# Metabolites differing between stems and leaves of Peucedanum praeruptorum at the vegetative stage

Peucedanum praeruptorum is a perennial herb of the carrot family (Apiaceae) whose dried root is used in traditional Chinese medicine for its coumarins. Garden-grown plants were sampled before flowering, and methanol extracts of stems and leaves were compared by untargeted liquid chromatography–mass spectrometry in negative ion mode. Compounds were named by matching spectra to reference libraries.

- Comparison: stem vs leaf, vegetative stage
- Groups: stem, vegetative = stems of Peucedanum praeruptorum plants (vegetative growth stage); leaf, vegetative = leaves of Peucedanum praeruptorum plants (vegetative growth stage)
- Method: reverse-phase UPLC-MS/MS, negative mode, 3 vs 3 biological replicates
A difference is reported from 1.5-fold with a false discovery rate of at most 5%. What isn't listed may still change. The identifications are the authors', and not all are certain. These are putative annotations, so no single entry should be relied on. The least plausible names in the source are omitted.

Of 35 compounds compared, 11 were higher and 3 lower in “stem, vegetative” than in “leaf, vegetative”.

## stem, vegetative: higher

| molecule | fold change | consistent replicates | q |
| --- | --- | --- | --- |
| Azelaic acid | 10x | 3/3 | 0.02 |
| Aspartic acid | 8.4x | 3/3 | 0.01 |
| Tryptophan | 7.4x | 3/3 | 0.006 |
| 13-HODE | 5.4x | 3/3 | 0.006 |
| Uridine | 4.3x | 3/3 | 0.006 |
| Mannitol | 3.8x | 3/3 | 0.01 |
| 16-Hydroxyhexadecanoic acid | 3.4x | 3/3 | 0.01 |
| Pantothenic acid | 3.1x | 3/3 | 0.02 |
| Phenylpyruvic acid | 3x | 3/3 | 0.02 |
| Tyrosine | 3x | 3/3 | 0.01 |
| 4-Hydroxybenzaldehyde | 2.8x | 3/3 | 0.04 |

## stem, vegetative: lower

| compound | fold change | consistent replicates | q |
| --- | --- | --- | --- |
| Neochlorogenic acid | 31x | 3/3 | 0.02 |
| Cryptochlorogenic acid | 13x | 3/3 | 0.02 |
| 2-Isopropylmalic acid | 2.5x | 3/3 | 0.04 |

The two caffeoylquinic acid isomers neochlorogenic and cryptochlorogenic acid are far lower in stems than in leaves. Stems instead show more free amino acids (aspartic acid, tryptophan, tyrosine), uridine and mannitol. In this study the vegetative stem samples resemble roots more closely than stems taken at later stages do, so the contrast may not hold for stems of flowering or fruiting plants.